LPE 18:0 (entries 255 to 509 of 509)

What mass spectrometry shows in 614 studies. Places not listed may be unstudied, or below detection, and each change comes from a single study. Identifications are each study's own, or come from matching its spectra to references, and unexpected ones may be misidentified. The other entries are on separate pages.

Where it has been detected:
• flower bud (Malus domestica) [1 study]
• thallus (Mannia fragrans) [1 study]
• root (Medicago sativa) [1 study]
• leaf (Medicago x varia) [1 study]
• fine root (Medicago x varia) [1 study]
• intestinal contents (Micropterus salmoides) [1 study]
• blood serum (Moschus berezovskii) [1 study]
• glioblastoma (Mus musculus) [1 study]
• chondrocytes (Mus musculus) [1 study]
• duodenal contents (Mus musculus) [1 study]
• jejunal contents (Mus musculus) [1 study]
• ileal contents (Mus musculus) [1 study]
• EO771 cells (Mus musculus) [1 study]
• sperm (Mus musculus) [1 study]
• hematopoietic stem cells (Mus musculus) [1 study]
• testis (Mus musculus) [1 study]
• tumor-associated macrophages (Mus musculus) [1 study]
• oral squamous cell carcinoma (Mus musculus) [1 study]
• femur (Mus musculus) [1 study]
• heart left ventricle (Mus musculus) [1 study]
• group 2 innate lymphoid cells (Mus musculus) [1 study]
• feces (Mus musculus with Rhizopus microsporus) [1 study]
• bone marrow-derived osteoclasts (Mus musculus) [1 study]
• RAW264.7 cells (Mus musculus) [1 study]
• Kupffer cells (Mus musculus) [1 study]
• hepatocellular carcinoma (Mus musculus) [1 study]
• jejunum (Mus musculus) [1 study]
• medial prefrontal cortex (Mus musculus) [1 study]
• BV-2 cells (Mus musculus) [1 study]
• frontal lobe (Mus musculus) [1 study]
• skin wound (Mus musculus) [1 study]
• feces (Mus musculus with Limosilactobacillus fermentum) [1 study]
• spleen B cells (Mus musculus) [1 study]
• 4T1 tumor (Mus musculus) [1 study]
• skin (Mus musculus) [1 study]
• tear fluid (Mus musculus) [1 study]
• KPC cells (Mus musculus) [1 study]
• MSIE cells (Mus musculus) [1 study]
• MC3T3-E1 cells (Mus musculus) [1 study]
• hepatocytes (Mus musculus) [1 study]
• colon contents (Mus musculus with Toxoplasma gondii) [1 study]
• subcutaneous adipose tissue (Mus musculus) [1 study]
• renal proximal tubule cells (Mus musculus) [1 study]
• colonic contents (Mus musculus) [1 study]
• gut contents (Mus musculus) [1 study]
• intestinal contents (Mus musculus with Escherichia coli) [1 study]
• stomach (Mus musculus) [1 study]
• inner ear (Mus musculus) [1 study]
• NIH-3T3 cells (Mus musculus) [1 study]
• lens fiber cells (Mus musculus) [1 study]
• epididymal white adipose tissue (Mus musculus) [1 study]
• visceral white adipose tissue (Mus musculus) [1 study]
• CD8-positive T cells (Mus musculus) [1 study]
• forebrain (Mus musculus with Toxoplasma gondii) [1 study]
• embryonic stem cells (Mus musculus) [1 study]
• prostate (Mus musculus) [1 study]
• placenta (Mus musculus) [1 study]
• fetal serum (Mus musculus) [1 study]
• brown adipose tissue (Mus musculus) [1 study]
• entorhinal cortex (Mus musculus) [1 study]
• primary visual cortex (Mus musculus) [1 study]
• gonadal white adipose tissue (Mus musculus) [1 study]
• bone marrow-derived megakaryocytes (Mus musculus) [1 study]
• megakaryocytes (Mus musculus) [1 study]
• bone marrow-derived macrophages (Mus musculus) [1 study]
• macrophages (Mus musculus) [1 study]
• retina (Mus musculus) [1 study]
• blood serum (Mus musculus with Babesia microti) [1 study]
• colon contents (Mus musculus with Trichinella spiralis) [1 study]
• articular cartilage (Mus musculus) [1 study]
• alveolar macrophages (Mus musculus) [1 study]
• bone marrow stromal cells (Mus musculus) [1 study]
• bone marrow monocytes (Mus musculus) [1 study]
• ovary (Mytilus edulis) [1 study]
• testis (Mytilus edulis) [1 study]
• leaf (Nicotiana tabacum) [1 study]
• root (Nicotiana tabacum) [1 study]
• longissimus dorsi muscle (Oryctolagus cuniculus) [1 study]
• abdominal aorta (Oryctolagus cuniculus) [1 study]
• developing grain (Oryza sativa) [1 study]
• leaf (Oryza sativa) [1 study]
• blood plasma (Ovis aries) [1 study]
• rumen fluid (Ovis aries) [1 study]
• colonic contents (Ovis aries) [1 study]
• feces (Ovis aries) [1 study]
• skeletal muscle satellite cells (Ovis aries) [1 study]
• rumen contents (Ovis aries) [1 study]
• omental adipose tissue (Ovis aries) [1 study]
• tail adipose tissue (Ovis aries) [1 study]
• left ventricle (Papio anubis) [1 study]
• gill (Penaeus vannamei) [1 study]
• leaf (Piper sarmentosum) [1 study]
• flower (Piper sarmentosum) [1 study]
• fruit (Piper sarmentosum) [1 study]
• root (Piper sarmentosum) [1 study]
• stem (Piper sarmentosum) [1 study]
• fine root (Plantago lanceolata) [1 study]
• leaf (Plantago media) [1 study]
• fine root (Plantago media) [1 study]
• leaf (Prunella vulgaris) [1 study]
• fine root (Prunella vulgaris) [1 study]
• leaf (Ranunculus acris) [1 study]
• fine root (Ranunculus acris) [1 study]
• esophagus (Rattus norvegicus) [1 study]
• brain (Rattus norvegicus) [1 study]
• lung (Rattus norvegicus) [1 study]
• myocardium (Rattus norvegicus) [1 study]
• intestinal contents (Rattus norvegicus) [1 study]
• left ventricle (Rattus norvegicus) [1 study]
• hepatocytes (Rattus norvegicus) [1 study]
• CTX TNA2 cells (Rattus norvegicus) [1 study]
• inguinal white adipose tissue (Rattus norvegicus) [1 study]
• thallus (Reboulia hemisphaerica) [1 study]
• feces (Rhinolophus ferrumequinum) [1 study]
• thallus (Riccia bifurca) [1 study]
• thallus (Riccia cavernosa) [1 study]
• thallus (Riccia ciliifera) [1 study]
• thallus (Riccia gothica) [1 study]
• thallus (Riccia gougetiana) [1 study]
• thallus (Riccia sorocarpa) [1 study]
• thallus (Riccia subbifurca) [1 study]
• intestine (Seriola dumerili) [1 study]
• liver (Silurus meridionalis) [1 study]
• intestinal contents (Siniperca chuatsi) [1 study]
• leaf (Solanum tuberosum) [1 study]
• shoot (Solanum tuberosum) [1 study]
• leaf (Solanum tuberosum with Phytophthora infestans) [1 study]
• seed (Sorghum bicolor) [1 study]
• root (Sorghum bicolor) [1 study]
• oocytes (Sus scrofa) [1 study]
• biceps femoris muscle (Sus scrofa) [1 study]
• backfat (Sus scrofa) [1 study]
• jejunum (Sus scrofa) [1 study]
• placenta (Sus scrofa) [1 study]
• sausage (Sus scrofa) [1 study]
• longissimus dorsi muscle (Sus scrofa) [1 study]
• subcutaneous adipose tissue (Sus scrofa) [1 study]
• omental adipose tissue (Sus scrofa) [1 study]
• mesenteric adipose tissue (Sus scrofa) [1 study]
• pericardial adipose tissue (Sus scrofa) [1 study]
• retroperitoneal adipose tissue (Sus scrofa) [1 study]
• heart (Sus scrofa) [1 study]
• liver (Sus scrofa) [1 study]
• ileum (Sus scrofa) [1 study]
• leaf (Taraxacum officinale) [1 study]
• fine root (Taraxacum officinale) [1 study]
• pupa (Telenomus remus) [1 study]
• larva (Tenebrio molitor) [1 study]
• larva (Thitarodes xiaojinensis) [1 study]
• larva (Thitarodes xiaojinensis with Ophiocordyceps sinensis) [1 study]
• feces (Trachemys scripta elegans) [1 study]
• fruiting body (Tremella fuciformis) [1 study]
• leaf (Trisetum flavescens) [1 study]
• fine root (Trisetum flavescens) [1 study]
• anther (Triticum aestivum with Fusarium graminearum) [1 study]
• bloodstream form (Trypanosoma brucei) [1 study]
• blubber (Tursiops truncatus) [1 study]
• mycelium (Verticillium dahliae) [1 study]
• leaf (Vicia cracca) [1 study]
• fine root (Vicia cracca) [1 study]
• leaf (Zea mays) [1 study]
• fermented mung bean sour liquid (microbial community with Vigna radiata) [1 study]
• compost (microbial community with Agaricus bisporus) [1 study]
• supragingival dental plaque (microbial community with Homo sapiens) [1 study]
• hindgut (microbial community with Bombus terrestris) [1 study]

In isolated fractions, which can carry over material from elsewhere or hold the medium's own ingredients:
• cultured cells, extracellular vesicles (Alicyclobacillus acidoterrestris) [1 study]
• flight muscle, mitochondria (Drosophila melanogaster) [1 study]
• culture medium (Enterobacter ludwigii) [1 study]
• Huh7 cells, Golgi apparatus (Homo sapiens) [1 study]
• PANC-1 cells, culture medium (Homo sapiens) [1 study]
• urine, extracellular vesicles (Homo sapiens) [1 study]
• gastric cancer organoids, culture medium (Homo sapiens) [1 study]
• U251 cells, Golgi apparatus (Homo sapiens) [1 study]
• U251 cells, endoplasmic reticulum (Homo sapiens) [1 study]
• brain, Golgi apparatus (Homo sapiens) [1 study]
• BV-2 cells, culture medium (Mus musculus) [1 study]
• brain, synaptic junctions (Mus musculus) [1 study]
• brain, crude synaptosomal fraction (Rattus norvegicus) [1 study]
• brain, synaptosomes (Rattus norvegicus) [1 study]
• brain, synaptic junctions (Rattus norvegicus) [1 study]

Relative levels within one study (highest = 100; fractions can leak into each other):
• Rattus norvegicus: fractions of brain: synaptic junctions 100, synaptosomes 57, crude synaptosomal fraction 42
• Camellia lanceoleosa: stem 100, seed coat 56, root 54, flower 51, down to leaf 16

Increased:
• balloon-injury atherosclerosis vs sham operation — abdominal aorta of New Zealand white rabbits — 4.6x (n=6)
• 10 mM lactic acid vs control medium (12 days) — human T cells expanded in culture from peripheral blood mononuclear cells after anti-CD3/CD28 activation — 1.5x (n=4)
• critical vs non-critical COVID-19 — citrate blood plasma from adults — 1.7x (n=18)
• intratracheal LPS (8 h) vs saline — serum of male C57BL/6 mice — 1.5x (n=5)
• 48 h activation vs naive (0 h) — splenic CD8+ T cells from 8-week-old C57BL/6J mice, cultured in vitro — 1.8x (n=3)
• cerulein-induced acute pancreatitis vs untreated, intestinal Muc2 knockout — cecal contents of mice — 2.1x (n=6)
• intestinal Muc2 knockout vs wild type, both with cerulein-induced acute pancreatitis — cecal contents of mice — 2.2x (n=5)
• Envigo (hyperparasitemia-susceptible) vs Jackson (resistant) vendor mice — cecal content of 7-week-old female C57BL/6 mice — 1.7x (n=6)
• ASN2 deletion vs wild type, both 3 h in DMEM — Candida glabrata cells incubated in DMEM — 6x (n=6)
• elevated temperature vs ambient, inferior spikelets at 15 days after flowering — dehulled developing grains from inferior spikelets of field-grown rice — 2.4x (n=6)
• elevated temperature vs ambient, inferior spikelets at 30 days after flowering — dehulled developing grains from inferior spikelets of field-grown rice — 1.7x (n=6)
• erastin (8 h) vs DMSO — SV40 large T-immortalized mouse embryonic fibroblasts — 1.6x (n=3)
• TOFA (8 h) vs DMSO — SV40 large T-immortalized mouse embryonic fibroblasts — 2.9x (n=3)
• TOFA plus erastin vs erastin alone (8 h) — SV40 large T-immortalized mouse embryonic fibroblasts — 1.6x (n=3)
• infants vs their mothers, 3 months postpartum — stool of human infants vs stool of postpartum mothers — 2.6x (n=41)
• antibiotic treatment vs untreated — feces of female C57BL/6J mice — 2.8x (n=8)
• 6 h vs 1 h of fermentation — mung bean sour liquid, a traditionally fermented food — 1.7x (n=6)
• 12 h vs 1 h of fermentation — mung bean sour liquid, a traditionally fermented food — 2.2x (n=6)
• 24 h vs 1 h of fermentation — mung bean sour liquid, a traditionally fermented food — 2.6x (n=6)
• black rice varieties vs brown rice varieties — mature unmilled grains of Asian rice (Oryza sativa) varieties — 2.7x (n=4)
• black rice varieties vs red rice varieties — mature unmilled grains of Asian rice (Oryza sativa) varieties — 1.5x (n=24)
• 24 h fasting vs ad libitum feeding — intestinal contents of male C57BL/6J mice — 4.9x (n=5)
• L4 larvae (from dolphin) vs L3 larvae (from hake) — whole larvae of the parasitic nematode Anisakis simplex — 1.6x (n=4)
• PEG-6000 osmotic stress (48 h) vs before treatment — leaves of Zea mays B73 seedlings — 2.8x (n=3)
• PEG-6000 osmotic stress (96 h) vs before treatment — leaves of Zea mays B73 seedlings — 2.5x (n=3)
• esca scorched vs chlorotic leaves — leaves of field-grown Vitis vinifera 'Malvasia Fina' vines — 2.1x (n=6)
• P. infestans 96 hpi vs before inoculation, susceptible cultivar Favorita — leaves of potato (Solanum tuberosum) plantlets — 14x (n=6)
• day 7 thrombopoietin culture vs freshly isolated day 0 — megakaryocytes from bone marrow of C57BL/6J mice — 2.5x (n=3)
• Hi-MYC vs wild type, both on control diet — dorsolateral prostate lobes of 24-week-old FVB mice — 17x (n=6)
• Hi-MYC vs wild type, both on high-fat diet — dorsolateral prostate lobes of 24-week-old FVB mice — 23x (n=6)
• pupae vs 3-day-old larvae — whole bodies of the parasitoid wasp Lysiphlebia japonica dissected from cotton-melon aphids — 2.5x (n=6)
• 1 d rewatering after drought vs drought, cultivar Ganon 3 — roots of alfalfa (Medicago sativa) seedlings — 10x (n=6)
• 5 d rewatering after drought vs drought, cultivar Ganon 3 — roots of alfalfa (Medicago sativa) seedlings — 12x (n=6)
• 1 d rewatering after drought vs drought, cultivar WL168 — roots of alfalfa (Medicago sativa) seedlings — 4.6x (n=6)
• 5 d rewatering after drought vs drought, cultivar WL168 — roots of alfalfa (Medicago sativa) seedlings — 4.7x (n=6)
• high-fat diet vs standard diet, wild type — skeletal muscle of adult male C57BL/6J mice — 1.8x (n=5)
• high-fat diet vs standard diet, NQO1 transgenic — skeletal muscle of adult male C57BL/6J mice — 1.8x (n=5)
• IDH1 R132H vs IDH1 wild-type — endoplasmic reticulum-enriched fractions from human U251 glioma cells — 1.7x (n=3)
• IDH1 R132C vs IDH1 wild-type — endoplasmic reticulum-enriched fractions from human U251 glioma cells — 1.7x (n=3)

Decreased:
• cisplatin (10 µM, 24 h) vs control — cisplatin-resistant human A2780/DDP ovarian cancer cells — 2.4x (n=3)
• community-acquired pneumonia vs non-pneumonia controls — blood plasma of hospitalized adult patients — 1.9x (n=97)
• dietary ε-polylysine 300 mg/kg vs no ε-polylysine — blood plasma of male C57BL/6J mice — 1.6x (n=10)
• traumatic intracerebral hemorrhage vs controls — human blood serum — 3.1x (n=10)
• high-fat diet vs normal diet, both with LPS — blood serum of LPS-treated mice — 1.6x (n=6)
• influenza A virus infection (MOI 1, 12 h) vs mock — human Calu-3 lung adenocarcinoma cells — 1.6x (n=4)
• DSS-induced colitis vs healthy control — cecal contents of C57 mice — 8.1x (n=8)
• palmitoleic acid (5 µM, 2 days) vs DMSO — mouse EO771 breast cancer cells — 2.3x (n=3)
• quercetin (100 mg/kg, 14 days) vs saline, both with reflux esophagitis — lower esophagus of male Wistar rats — 1.7x (n=6)
• doxorubicin (5 mg/kg weekly, 5 weeks) vs saline — feces of male C57BL/6 mice — 1.6x (n=8)
• ECI2 overexpression vs negative control vector — human HCT116 colorectal cancer cells — 1.9x (n=3)
• cardiomyocyte-specific Zeb1 knockout vs Zeb1 fl/fl littermates — hearts of mice — 1.5x (n=6)
• myocardial ischemia-reperfusion (infarct border zone) vs sham — left ventricular myocardium of male C57BL/6J mice — 2.1x (n=8)
• simvastatin (2 h) vs DMSO vehicle — human Hep-G2 hepatoblastoma cells — 4x (n=4)
• mevastatin (2 h) vs DMSO vehicle — human Hep-G2 hepatoblastoma cells — 1.9x (n=4)
• antimycin A (2 h) vs DMSO vehicle — human Hep-G2 hepatoblastoma cells — 1.7x (n=4)
• 48 h re-watering vs 96 h PEG-6000 osmotic stress — leaves of Zea mays B73 seedlings — 2x (n=3)
• 5 days of storage at 7 °C vs just after cutting, fast-browning cultivar — fresh-cut leaf midribs of iceberg lettuce (Lactuca sativa) — 2.1x (n=5)
• long-term P. acidilactici YH-15 vs none, both on high-fat diet — liver of rats — 2.1x (n=3)
• severe hepatic steatosis vs healthy liver — liver of 90-week-old Rhode Island Red hens — 3x (n=7)
• PDAC tumor vs non-tumor pancreatic tissue — pancreatic tissue from patients with pancreatic ductal adenocarcinoma — 3x (n=33)
• co-culture with Bacillus SG15 vs seawater, 32 days — polyps of the moon jellyfish Aurelia coerulea — 1.9x (n=6)
• oligomycin (1 µM overnight) vs untreated, wild type — human Ramos Burkitt lymphoma cells — 1.7x (n=4)
• 7 d drought vs well watered, cultivar Ganon 3 — roots of alfalfa (Medicago sativa) seedlings — 3.4x (n=6)
• 7 d drought vs well watered, cultivar WL168 — roots of alfalfa (Medicago sativa) seedlings — 3x (n=6)
• embryonic day 21 vs embryonic day 15 — skin of female Yulin black duck embryos — 1.8x (n=6)

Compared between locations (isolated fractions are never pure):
• superior vs inferior spikelet grains, ambient, 15 days after flowering — Oryza sativa developing grain — 1.8x higher (n=6)
• flower vs leaf — Camellia lanceoleosa — 2.9x higher (n=3)
• leaf vs fine root — Prunella vulgaris — 3.9x lower (n=28)
• ovary vs testis — Mytilus edulis — 3.3x lower (n=43)
• root vs leaf — Camellia lanceoleosa — 3.3x higher (n=3)
• seed vs pericarp — Capsicum annuum — 1.8x higher (n=3)
• stem vs leaf — Camellia lanceoleosa — 6.4x higher (n=3)
• endoplasmic reticulum vs Golgi apparatus — Homo sapiens U251 cells — 1.8x higher (n=3)